Positive-mode metabolites in skin of the green morph of the Asian vine snake (Ahaetulla prasina)

Green is the commonest of several colour morphs of the Asian vine snake. Fresh skin from wild-caught green individuals collected in Yunnan, China, was extracted in cold methanol and analysed by untargeted reverse-phase liquid chromatography–mass spectrometry in positive ion mode. Reptile skin colour arises from xanthophores holding pterins and carotenoids, iridophores whose reflective platelets are made of guanine crystals, and melanin-containing melanophores.

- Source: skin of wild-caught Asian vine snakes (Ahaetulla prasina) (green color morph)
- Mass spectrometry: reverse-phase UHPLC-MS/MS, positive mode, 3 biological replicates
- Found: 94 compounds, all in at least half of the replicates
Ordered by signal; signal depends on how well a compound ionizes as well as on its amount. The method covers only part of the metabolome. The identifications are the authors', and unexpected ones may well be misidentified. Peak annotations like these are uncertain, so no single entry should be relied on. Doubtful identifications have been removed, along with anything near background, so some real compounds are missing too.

- Creatine
- Hypoxanthine
- Choline
- Phenylalanine
- MG 18:1
- Glutamic acid
- Carnitine
- Guanine
- CAR 2:0
- Valine
- Glutamine
- Tyrosine
- Pro-Leu
- Nicotinamide
- Pantothenic acid
- Nicotinic acid
- CAR 18:1
- Anserine
- 1-Methylhistidine
- Inosine
- CAR 3:0
- Threonine
- Uracil
- CAR 14:1
- Pyroglutamic acid
- CAR 16:0
- Riboflavin
- Isoxanthopterin
- CAR 10:0
- Lysine
- Pipecolic acid
- CAR 18:0
- Phosphocholine
- Glycerol
- Arginine
- Serine
- Sphingosine
- CAR 18:2
- Glutathione disulfide
- Citrulline
- GABA
- 3-Hydroxybutyric acid
- Methionine sulfoxide
- CAR 6:0
- Citric acid
- N6,N6,N6-Trimethyllysine
- 4-Guanidinobutanoic acid
- CMP
- Asparagine
- N-Acetylaspartic acid
- 2-Aminoadipic acid
- LPE 22:4
- Gly-Leu
- Cytosine
- Hydroxyproline
- Urocanic acid
- Palmitoylethanolamide
- Leu-Pro
- Histidine
- Pseudouridine
- S-Adenosylhomocysteine
- MG 16:0
- gamma-Glu-Leu
- Serotonin
- LPE 22:5
- NAD+
- Phosphocreatine
- N2,N2-Dimethylguanosine
- Gly-Pro
- CAR 20:4
- 5'-Methylthioadenosine
- 2-Methylguanosine
- Corticosterone
- Glutathione
- Kynurenic acid
- CAR 8:0
- Adenine
- Ala-Tyr
- LPC 14:0
- Gondoic acid
- IMP
- LPC 16:1
- Val-Phe
- Asp-Phe
- Spermidine
- Proline
- N6-Acetyllysine
- Asp-Glu
- 5-Hydroxyindoleacetic acid
- gamma-Glu-Tyr
- Sphinganine
- Ala-Ile
- Putrescine
- 3-Phosphoglyceric acid

Creatine heads the list, followed by hypoxanthine, choline and phenylalanine, with carnitine and a series of acylcarnitines also prominent. Guanine, the purine that makes up iridophore reflecting platelets, is detected along with its relatives hypoxanthine and inosine. The pterin isoxanthopterin and riboflavin, both compounds with pigment roles, are also detected.